**Cer 39:0;O2**

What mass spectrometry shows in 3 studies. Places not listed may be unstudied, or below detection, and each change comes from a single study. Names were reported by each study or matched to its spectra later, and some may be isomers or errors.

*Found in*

young adult (Caenorhabditis elegans); 1 study
whole organism (Caenorhabditis elegans); 1 study
esophageal squamous cell carcinoma cells (Homo sapiens); 1 study